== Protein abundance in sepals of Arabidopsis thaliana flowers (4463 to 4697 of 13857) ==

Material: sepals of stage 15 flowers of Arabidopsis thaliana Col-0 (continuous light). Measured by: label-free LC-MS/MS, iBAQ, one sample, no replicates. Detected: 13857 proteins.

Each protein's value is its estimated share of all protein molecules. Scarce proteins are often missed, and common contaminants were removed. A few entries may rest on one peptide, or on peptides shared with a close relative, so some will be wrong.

At5g49980 Transport inhibitor response 1-like protein; 18 ppm
At5g19540 Thermosome subunit gamma; 18 ppm
SKL2 Probable inactive shikimate kinase like 2, chloroplastic; 18 ppm
At5g16150 Plastidic glucose transporter 4; 18 ppm
NDA2 Internal alternative NAD(P)H-ubiquinone oxidoreductase A2, mitochondrial; 18 ppm
REP Rab escort protein 1; 18 ppm
At5g27980 Late embryogenesis abundant protein 47; 18 ppm
KIN14B Kinesin-like protein KIN-14B; 18 ppm
At4g20840 Berberine bridge enzyme-like 21; 18 ppm
AT3G59820; 18 ppm
At1g02080 Uncharacterized protein At1g02080; 18 ppm
PORB Protochlorophyllide reductase B, chloroplastic; 18 ppm
At2g45330 2'-phosphotransferase; 18 ppm
AT5G08450; 18 ppm
SS3 Starch synthase 3, chloroplastic/amyloplastic; 18 ppm
PUX3 Plant UBX domain-containing protein 3; 18 ppm
CXE4 Probable carboxylesterase 4, mitochondrial; 18 ppm
At4g24730 Manganese-dependent ADP-ribose/CDP-alcohol diphosphatase; 18 ppm
At3g18760 Translation elongation factor EF1B/ribosomal protein S6 family protein; 18 ppm
At3g09930 GDSL esterase/lipase At3g09930; 18 ppm
At1g73170 P-loop containing nucleoside triphosphate hydrolases superfamily protein; 18 ppm
GASA7 Gibberellin-regulated protein 7; 18 ppm
PNSB4 Photosynthetic NDH subunit of subcomplex B 4, chloroplastic; 18 ppm
PRS3 Ribose-phosphate pyrophosphokinase 3, chloroplastic; 18 ppm
At1g33780 Electron transporter, putative (DUF179); 18 ppm
NET1D Protein NETWORKED 1D; 18 ppm
SEC23A Protein transport protein SEC23 A; 18 ppm
RACK1B Small ribosomal subunit protein RACK1y; 18 ppm
CML12 Calmodulin-like protein 12; 18 ppm
UGT73C6 UDP-glycosyltransferase 73C6; 18 ppm
At3g07180 GPI transamidase component PIG-S-like protein; 18 ppm
HSPRO2 Nematode resistance protein-like HSPRO2; 18 ppm
PME61 Probable pectinesterase/pectinesterase inhibitor 61; 18 ppm
GLO3 Peroxisomal (S)-2-hydroxyacid oxidase GLO3; 18 ppm
PAL1 Phenylalanine ammonia-lyase 1; 18 ppm
At4g30600 AT4g30600/F17I23_60; 18 ppm
CPK10 Calcium-dependent protein kinase 10; 18 ppm
DEK2 DEK domain-containing chromatin-associated protein 2; 18 ppm
Mge1 GrpE protein homolog 1, mitochondrial; 18 ppm
YIP4B Protein YIP4b; 18 ppm
CID11 Polyadenylate-binding protein-interacting protein 11; 18 ppm
SNX2A Sorting nexin 2A; 18 ppm
CUL3A Cullin-3A; 18 ppm
UBP3 Ubiquitin carboxyl-terminal hydrolase 3; 18 ppm
AT1G25211; 18 ppm
At4g17650 (thale cress) hypothetical protein; 18 ppm
CDKF-1 Cyclin-dependent kinase F-1; 18 ppm
FT Protein FLOWERING LOCUS T; 18 ppm
TOPP8 Serine/threonine-protein phosphatase PP1 isozyme 8; 18 ppm
OMA1 Mitochondrial metalloendopeptidase OMA1; 18 ppm
UGT86A1 UDP-glycosyltransferase 86A1; 18 ppm
CAO Signal recognition particle 43 kDa protein, chloroplastic; 18 ppm
At4g22530 S-adenosyl-L-methionine-dependent methyltransferases superfamily protein; 18 ppm
AT4G29520; 18 ppm
TUBB1 Tubulin beta-1 chain; 18 ppm
DEK1 DEK domain-containing chromatin-associated protein 1; 18 ppm
At4g36210 Transmembrane/coiled-coil protein (DUF726); 18 ppm
CHS Chalcone synthase; 18 ppm
At1g33270 Patatin; 18 ppm
FTRA1 Ferredoxin-thioredoxin reductase subunit A1, chloroplastic; 18 ppm
RPN1B 26S proteasome non-ATPase regulatory subunit 2 homolog B; 18 ppm
AHP2 Histidine-containing phosphotransfer protein 2; 18 ppm
AT5G22460; 18 ppm
TPR2 Topless-related protein 2; 18 ppm
At1g55450 S-adenosyl-L-methionine-dependent methyltransferases superfamily protein; 18 ppm
LIP1 Lipoyl synthase, mitochondrial; 18 ppm
At3g45310 Thiol protease aleurain-like; 18 ppm
At1g18660 (thale cress) hypothetical protein; 18 ppm
At1g30710 Berberine bridge enzyme-like 9; 18 ppm
ABCG12 ABC transporter G family member 12; 18 ppm
UGE3 Bifunctional UDP-glucose 4-epimerase and UDP-xylose 4-epimerase 3; 18 ppm
ADF6 Actin-depolymerizing factor 6; 18 ppm
VPS18 Vacuolar sorting protein 18; 18 ppm
At1g73750 Alpha/beta hydrolase family protein; 18 ppm
PLR3 Probable pinoresinol-lariciresinol reductase 3; 18 ppm
At3g12760 Defective in cullin neddylation protein; 18 ppm
At1g11905 Endoplasmic reticulum transmembrane protein; 18 ppm
FATA2 Oleoyl-acyl carrier protein thioesterase 2, chloroplastic; 18 ppm
PEX11A Peroxisomal membrane protein 11A; 18 ppm
At2g35790 (thale cress) hypothetical protein; 18 ppm
At5g17010 D-xylose-proton symporter-like 2; 18 ppm
At3g51730 Pulmonary surfactant-associated protein B; 18 ppm
SRX Sulfiredoxin, chloroplastic/mitochondrial; 18 ppm
At4g27680 26S proteasome regulatory particle chain RPT6-like protein; 18 ppm
B'GAMMA Serine/threonine protein phosphatase 2A 59 kDa regulatory subunit B' gamma isoform; 18 ppm
At5g53650 Transmembrane protein; 18 ppm
CML29 Probable calcium-binding protein CML29; 18 ppm
AIP1-1 Actin-interacting protein 1-1; 18 ppm
At2g36630 Sulfite exporter TauE/SafE family protein 4; 18 ppm
At4g26965 NADH dehydrogenase [ubiquinone] 1 alpha subcomplex subunit 12; 18 ppm
PEX11B Peroxisomal membrane protein 11B; 18 ppm
PDIL5-3 Protein disulfide-isomerase 5-3; 18 ppm
SR45 Serine/arginine-rich splicing factor SR45; 18 ppm
NSI GCN5-related N-acetyltransferase 2, chloroplastic; 18 ppm
PUX5 Plant UBX domain-containing protein 5; 18 ppm
RPL18AC Large ribosomal subunit protein eL20x; 18 ppm
At2g33630 3-beta hydroxysteroid dehydrogenase/isomerase domain-containing protein; 17 ppm
MKK1 Mitogen-activated protein kinase kinase 1; 17 ppm
AT3G50590; 17 ppm
RH20 DEAD-box ATP-dependent RNA helicase 20; 17 ppm
THIC Phosphomethylpyrimidine synthase, chloroplastic; 17 ppm
At2g22400 Uncharacterized protein At2g22400; 17 ppm
GATC Glutamyl-tRNA(Gln) amidotransferase subunit C, chloroplastic/mitochondrial; 17 ppm
At4g08320 TPR8; 17 ppm
DBR1 Lariat debranching enzyme; 17 ppm
At3g12010 C18orf8; 17 ppm
RABA5A Ras-related protein RABA5a; 17 ppm
SRT2 NAD-dependent protein deacylase SRT2; 17 ppm
AT5G56020; 17 ppm
RABD1 Ras-related protein RABD1; 17 ppm
UGT78D2 Flavonol 3-O-glucosyltransferase; 17 ppm
4CL1 4-coumarate--CoA ligase 1; 17 ppm
ASA1 Anthranilate synthase alpha subunit 1, chloroplastic; 17 ppm
DHDPS1 4-hydroxy-tetrahydrodipicolinate synthase 1, chloroplastic; 17 ppm
SPT16 FACT complex subunit SPT16; 17 ppm
At1g22630 Uncharacterized protein; 17 ppm
AT5G64670; 17 ppm
ABCG34 ABC transporter G family member 34; 17 ppm
PER37 Peroxidase 37; 17 ppm
SAT3 Serine acetyltransferase 3, mitochondrial; 17 ppm
PER40 Peroxidase 40; 17 ppm
At2g32580 Transmembrane protein, putative (DUF1068); 17 ppm
IPK Isopentenyl phosphate kinase; 17 ppm
At2g23370 Cyclin delta-3; 17 ppm
At3g15180 ARM repeat superfamily protein; 17 ppm
At1g28140 F3H9.20 protein; 17 ppm
PDV2 Plastid division protein PDV2; 17 ppm
At1g73390 At1g73390; 17 ppm
MIF2 Mini zinc finger protein 2; 17 ppm
NRPB1 DNA-directed RNA polymerase II subunit RPB1; 17 ppm
EIF4B1 Eukaryotic translation initiation factor 4B1; 17 ppm
LWD1 WD repeat-containing protein LWD1; 17 ppm
RPL26B Large ribosomal subunit protein uL24y; 17 ppm
LLP Lectin-like protein; 17 ppm
ELM1 Mitochondrial fission protein ELM1; 17 ppm
TAAC Thylakoid ADP,ATP carrier protein, chloroplastic; 17 ppm
At4g04980 Uncharacterized protein At4g04980; 17 ppm
TKPR2 Tetraketide alpha-pyrone reductase 2; 17 ppm
AT1G34220; 17 ppm
TRS130 Trafficking protein particle complex II-specific subunit 130 homolog; 17 ppm
At5g42720 Beta-1,3-glucanase-like protein; 17 ppm
At2g47060 Probable receptor-like protein kinase At2g47060; 17 ppm
PER31 Peroxidase 31; 17 ppm
At4g01040 Chitinase domain-containing protein 1; 17 ppm
ABCB2 ABC transporter B family member 2; 17 ppm
HRD3A ERAD-associated E3 ubiquitin-protein ligase component HRD3A; 17 ppm
IRX12 Laccase-4; 17 ppm
PSB27-2 Photosystem II D1 precursor processing protein PSB27-H2, chloroplastic; 17 ppm
At4g11410 NAD(P)-binding Rossmann-fold superfamily protein; 17 ppm
CML28 Probable calcium-binding protein CML28; 17 ppm
AT3G15480; 17 ppm
AMT2 Ammonium transporter 2; 17 ppm
PAP5 Probable plastid-lipid-associated protein 5, chloroplastic; 17 ppm
U2AF35B Splicing factor U2af small subunit B; 17 ppm
PRA1F2 PRA1 family protein F2; 17 ppm
U1A U1 small nuclear ribonucleoprotein A; 17 ppm
TOPP3 Serine/threonine-protein phosphatase PP1 isozyme 3; 17 ppm
VPS24-1 Vacuolar protein sorting-associated protein 24 homolog 1; 17 ppm
At1g28570 GDSL esterase/lipase At1g28570; 17 ppm
DHAPRD Glycerol-3-phosphate dehydrogenase [NAD(+)] 1, chloroplastic; 17 ppm
AAO3 Abscisic-aldehyde oxidase; 17 ppm
At1g79390 (thale cress) hypothetical protein; 17 ppm
FCLY Farnesylcysteine lyase; 17 ppm
MES9 Methylesterase 9; 17 ppm
At2g27260 (thale cress) hypothetical protein; 17 ppm
XXT2 Xyloglucan 6-xylosyltransferase 2; 17 ppm
MAP70.1 Microtubule-associated protein 70-1; 17 ppm
ALIS3 ALA-interacting subunit 3; 17 ppm
LCMT1 Leucine carboxyl methyltransferase 1 homolog; 17 ppm
FMOGS-OX2 Flavin-containing monooxygenase FMO GS-OX2; 17 ppm
At4g25680 PPPDE domain-containing protein; 17 ppm
INVA Alkaline/neutral invertase A, mitochondrial; 17 ppm
At5g26692 Membrane lipoprotein; 17 ppm
At3g60440 Phosphoglycerate mutase family protein; 17 ppm
RABA5C Ras-related protein RABA5c; 17 ppm
At1g02813 Uncharacterized protein; 17 ppm
At4g12300 Cytochrome P450; 17 ppm
At1g47820 (thale cress) hypothetical protein; 17 ppm
PRS1 Ribose-phosphate pyrophosphokinase 1, chloroplastic; 17 ppm
At1g02020 Nitroreductase family protein; 17 ppm
At5g01390 J domain-containing protein; 17 ppm
At3g57790 Pectin lyase-like superfamily protein; 17 ppm
CSY1 Citrate synthase 1, peroxisomal; 17 ppm
SQE3 Squalene epoxidase 3; 17 ppm
At1g48210 Protein kinase superfamily protein; 17 ppm
RAF24 RAF-like serine/threonine-protein kinase 24; 17 ppm
TIF4A-3 Eukaryotic initiation factor 4A-3; 17 ppm
At5g12190 Splicing factor 3B subunit 6-like protein; 17 ppm
BCAT2 Branched-chain-amino-acid aminotransferase 2, chloroplastic; 17 ppm
TMK4 Receptor-like kinase TMK4; 17 ppm
SCL30A Serine/arginine-rich SC35-like splicing factor SCL30A; 17 ppm
NUDT20 Nudix hydrolase 20, chloroplastic; 17 ppm
PDLP5 Plasmodesmata-located protein 5; 17 ppm
At2g27000 CYP705A8; 17 ppm
At1g33610 Uncharacterized protein; 17 ppm
At2g37400 Uncharacterized protein; 17 ppm
At4g04320 Malonyl-CoA decarboxylase family protein; 17 ppm
SPP3B Probable sucrose-phosphatase 3b; 17 ppm
At5g56590 Glucan endo-1,3-beta-glucosidase 13; 17 ppm
CYS3 Cysteine proteinase inhibitor 3; 17 ppm
CIPK26 CBL-interacting serine/threonine-protein kinase 26; 17 ppm
GRXC3 Glutaredoxin-C3; 17 ppm
At1g09390 GDSL esterase/lipase At1g09390; 17 ppm
At5g66590 (thale cress) hypothetical protein; 17 ppm
BSK8 Serine/threonine-protein kinase BSK8; 17 ppm
At3g10130 Heme-binding-like protein At3g10130, chloroplastic; 17 ppm
At1g67750 Probable pectate lyase 5; 17 ppm
ASB1 Anthranilate synthase beta subunit 1, chloroplastic; 17 ppm
PBB2 Proteasome subunit beta type-7-B; 17 ppm
At3g62370 AT3G62370 protein; 17 ppm
AVT6A Amino acid transporter AVT6A; 17 ppm
At5g53070 Large ribosomal subunit protein bL9c; 17 ppm
At2g44560 Endoglucanase 14; 17 ppm
ADF5 Actin-depolymerizing factor 5; 17 ppm
ECA4 Calcium-transporting ATPase 4, endoplasmic reticulum-type; 17 ppm
ECT1 YTH domain-containing protein ECT1; 17 ppm
LCR5 Defensin-like protein 149; 17 ppm
AT4G30996; 17 ppm
B''DELTA Probable serine/threonine protein phosphatase 2A regulatory subunit B''delta; 17 ppm
4CLL9 4-coumarate--CoA ligase-like 9; 17 ppm
CYP71B20 Cytochrome P450 71B20; 17 ppm
GET1 Protein GET1; 17 ppm
MEFG2 Elongation factor G-2, mitochondrial; 17 ppm
FAD2 Delta(12)-fatty-acid desaturase; 17 ppm
ALG9 Alpha-1,2-mannosyltransferase ALG9; 16 ppm
CASP Protein CASP; 16 ppm
AL7 PHD finger protein ALFIN-LIKE 7; 16 ppm
KTI4 Kunitz trypsin inhibitor 4; 16 ppm
COQ5 2-methoxy-6-polyprenyl-1,4-benzoquinol methylase, mitochondrial; 16 ppm
C50 Chaperone protein dnaJ 50; 16 ppm
At5g14450 GDSL esterase/lipase At5g14450; 16 ppm
At3g19508 LYR motif-containing protein At3g19508; 16 ppm
RBG3 Glycine-rich RNA-binding protein 3, mitochondrial; 16 ppm
EXL1 Protein EXORDIUM-like 1; 16 ppm
At1g67540 Transmembrane protein; 16 ppm